CL 16:0_16:1_18:1_18:1

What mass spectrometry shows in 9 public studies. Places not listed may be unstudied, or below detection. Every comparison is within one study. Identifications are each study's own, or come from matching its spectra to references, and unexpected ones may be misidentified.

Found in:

* cultured cells (Candida albicans); 2 studies
* cultured cells (Mycolicibacterium smegmatis); 2 studies
* cultured cells (Escherichia coli); 1 study
* cancer-associated adipocytes (Mus musculus); 1 study
* hepatocytes (Mus musculus); 1 study
* retina (Mus musculus); 1 study
* skeletal muscle satellite cells (Ovis aries); 1 study